## Metabolite changes in the mouse lens from embryonic day 18 to postnatal day 3

Whole lenses from wild-type C57BL/6J mice were compared shortly before birth (embryonic day 18) and three days after birth. Each sample was a pool of lenses, analysed by untargeted liquid chromatography–tandem mass spectrometry. The interval spans birth and the switch from placental supply to suckling. In the lens it also coincides with ongoing fiber cell differentiation and organelle clearance.

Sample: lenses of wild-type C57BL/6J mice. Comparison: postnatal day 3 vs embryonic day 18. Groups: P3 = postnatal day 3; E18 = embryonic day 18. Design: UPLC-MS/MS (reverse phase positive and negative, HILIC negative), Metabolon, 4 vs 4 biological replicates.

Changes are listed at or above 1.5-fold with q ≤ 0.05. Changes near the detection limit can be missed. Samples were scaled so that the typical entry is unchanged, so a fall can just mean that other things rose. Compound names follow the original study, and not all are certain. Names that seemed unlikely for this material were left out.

Of 282 compounds tested, 55 were higher and 27 lower in “P3” than in “E18”.

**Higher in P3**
Carnosine: 5.4-fold, 4/4 agree, q=6e-06; CAR 22:6: 5.4-fold, 4/4 agree, q=6e-05; Histidine: 4.9-fold, 4/4 agree, q=0.0002; 3-Hydroxybutyric acid: 4.6-fold, 4/4 agree, q=0.004; PE 18:2_18:2: 4.2-fold, 4/4 agree, q=2e-05; Imidazolelactic acid: 3.8-fold, 4/4 agree, q=0.009; 2,4-Dihydroxybutanoic acid: 3.8-fold, 4/4 agree, q=6e-06; LPS 18:2: 3.5-fold, 3/3 agree, q=0.01; Dimethylglycine: 3.2-fold, 4/4 agree, q=2e-05; CAR 4:0;OH: 2.9-fold, 4/4 agree, q=0.0001; 1-Ribosylimidazoleacetic acid: 2.7-fold, 4/4 agree, q=0.0006; Cer 18:1;O2/18:0: 2.7-fold, 4/4 agree, q=0.008; Pro-Hyp: 2.7-fold, 4/4 agree, q=0.003; LPS 16:0: 2.7-fold, 3/3 agree, q=0.02.
LPE 18:2: 2.6-fold, 4/4 agree, q=0.04; Serine: 2.5-fold, 4/4 agree, q=3e-05; Phosphoethanolamine: 2.5-fold, 4/4 agree, q=6e-06; NADH: 2.5-fold, 4/4 agree, q=0.02; CAR 18:2: 2.4-fold, 4/4 agree, q=0.002; Carbamoylaspartic acid: 2.3-fold, 4/4 agree, q=0.0005; 3-Methyl-2-oxobutanoic acid: 2.3-fold, 4/4 agree, q=0.001; CAR 5:0: 2.2-fold, 4/4 agree, q=0.0001; PC 18:2_20:4: 2.2-fold, 4/4 agree, q=0.0001; PE 18:2_20:4: 2.2-fold, 4/4 agree, q=0.0006; 1-Methyladenosine: 2.1-fold, 4/4 agree, q=0.003; 3-Hydroxyhexanoylcarnitine: 2.1-fold, 4/4 agree, q=0.0005; Ornithine: 2.1-fold, 4/4 agree, q=0.0007; Arabonic acid or Xylonic acid: 2.1-fold, 4/4 agree, q=0.0002.
Succinylcarnitine: 2.1-fold, 4/4 agree, q=0.0003; Pyruvic acid: 2-fold, 4/4 agree, q=0.0007; N-Acetylputrescine: 2-fold, 4/4 agree, q=0.0002; 7-Methylguanine: 2-fold, 4/4 agree, q=0.0005; Mannonic acid: 2-fold, 4/4 agree, q=0.0001; 3-Hydroxyisobutyric acid: 2-fold, 4/4 agree, q=0.002; Cer 18:2;O2/16:0: 2-fold, 4/4 agree, q=0.008; Proline: 1.9-fold, 4/4 agree, q=6e-05; Aconitic acid: 1.9-fold, 4/4 agree, q=4e-05; Imidazoleacetic acid: 1.9-fold, 4/4 agree, q=0.001; CDP-ethanolamine: 1.9-fold, 4/4 agree, q=0.0002; 4-Hydroxyphenylpyruvic acid: 1.8-fold, 4/4 agree, q=0.03; HexCer 18:1;O2/18:0: 1.8-fold, 4/4 agree, q=0.03; PC 14:0_20:4: 1.8-fold, 4/4 agree, q=0.0006.
Glutathione disulfide: 1.7-fold, 4/4 agree, q=0.01; UDP-glucose: 1.7-fold, 4/4 agree, q=0.0002; CAR 3:0: 1.7-fold, 4/4 agree, q=0.0006; Deoxycarnitine: 1.7-fold, 4/4 agree, q=0.0001; UDP-N-acetylglucosamine or UDP-N-acetylgalactosamine: 1.7-fold, 4/4 agree, q=0.0002; Betaine: 1.7-fold, 4/4 agree, q=0.0002; UDP-galactose: 1.6-fold, 4/4 agree, q=0.0004; Galactonic acid: 1.6-fold, 4/4 agree, q=0.001; Glycine: 1.6-fold, 4/4 agree, q=0.008; Glutathione: 1.6-fold, 4/4 agree, q=0.002; 3-Hydroxyisovalerylcarnitine: 1.5-fold, 4/4 agree, q=0.001; Orotidine: 1.5-fold, 4/4 agree, q=0.0008.

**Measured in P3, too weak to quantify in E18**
1-Pyrroline-5-carboxylic acid: 4/4 replicates.

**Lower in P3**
Kynurenine: 16-fold, 4/4 agree, q=2e-05; N5-Acetylornithine: 10-fold, 4/4 agree, q=6e-06; Pyrraline: 9-fold, 4/4 agree, q=6e-06; Guanine: 7.5-fold, 4/4 agree, q=3e-05; Homocitrulline: 6.1-fold, 4/4 agree, q=6e-06; Phosphocreatine: 5.4-fold, 4/4 agree, q=2e-05; Deoxyuridine: 4-fold, 4/4 agree, q=0.0001; Phenylacetylglycine: 3.5-fold, 4/4 agree, q=0.0001; Cytidine: 3.3-fold, 4/4 agree, q=6e-05; CAR 14:1: 3-fold, 3/3 agree, q=1e-05; 1-Carboxyethylphenylalanine: 2.9-fold, 4/4 agree, q=2e-05; Ophthalmic acid: 2.8-fold, 4/4 agree, q=2e-05; 3-Methylhistidine: 2.3-fold, 4/4 agree, q=0.0001; Pipecolic acid: 2.2-fold, 4/4 agree, q=9e-06; 1-Carboxyethylleucine: 2.2-fold, 4/4 agree, q=0.0001; Creatine: 2-fold, 4/4 agree, q=1e-05; N-Acetylglutamine: 1.9-fold, 4/4 agree, q=4e-05; Methionine: 1.9-fold, 4/4 agree, q=6e-06.
2-Aminoadipic acid: 1.8-fold, 4/4 agree, q=6e-06; CAR 14:0: 1.8-fold, 4/4 agree, q=0.0002; PS 18:1_18:1: 1.8-fold, 4/4 agree, q=0.001; CAR 20:3: 1.8-fold, 4/4 agree, q=0.0002; Glutamine: 1.7-fold, 4/4 agree, q=0.002; Tryptophan: 1.7-fold, 4/4 agree, q=0.002; CAR 6:0: 1.6-fold, 4/4 agree, q=9e-05; Sarcosine: 1.6-fold, 4/4 agree, q=0.0003.

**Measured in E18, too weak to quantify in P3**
Histamine: 4/4 replicates.

Ketone and fat-derived metabolites rise after birth: 3-hydroxybutyrate is up 4.6-fold and acylcarnitines such as docosahexaenoylcarnitine and hydroxybutyrylcarnitine also increase. These changes fit the fat-rich milk diet of newborn pups. Carnosine and histidine also rise, while kynurenine, pyrraline and phosphocreatine fall. The same shift is seen in lenses from the later postnatal days, so it marks a step around birth rather than a feature of day 3 alone. Lenses at these ages can carry parts of the regressing vascular network that surrounds them, so some blood-borne metabolites may contribute.